Title: Small-molecule changes in human HepaRG liver cells after 24 h of 5 µM tebufenpyrad (negative ion mode)

Tebufenpyrad is a pyrazole acaricide and insecticide that blocks mitochondrial respiratory chain complex I, which lowers cellular ATP production. Differentiated HepaRG cells, a human hepatic line with many liver functions, were exposed to 5 µM tebufenpyrad or to the 0.1% DMSO solvent alone for 24 hours. Cell lysates were then profiled by reversed-phase liquid chromatography–mass spectrometry in negative ion mode.

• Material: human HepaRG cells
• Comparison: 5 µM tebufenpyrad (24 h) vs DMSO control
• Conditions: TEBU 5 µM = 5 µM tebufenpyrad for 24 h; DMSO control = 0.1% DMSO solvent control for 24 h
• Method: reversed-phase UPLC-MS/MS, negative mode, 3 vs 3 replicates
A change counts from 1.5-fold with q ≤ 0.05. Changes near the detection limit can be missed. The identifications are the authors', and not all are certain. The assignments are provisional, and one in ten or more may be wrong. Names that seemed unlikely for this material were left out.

Of 49 compounds compared, none was higher and 3 lower in “TEBU 5 µM” than in “DMSO control”.

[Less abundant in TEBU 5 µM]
compound	factor	replicates_agreeing
7alpha-Hydroxy-3-oxo-4-cholestenoic acid	12x	3/3
LPS 18:1	4.5x	3/3
Glycochenodeoxycholic acid	2.4x	3/3

The bile acid synthesis intermediate 7alpha-hydroxy-3-oxo-4-cholestenoic acid drops roughly twelvefold, and glycochenodeoxycholic acid is also lower. Both may reflect reduced bile acid synthesis under complex I inhibition. The same pattern appears at 10 µM but not at 1 µM.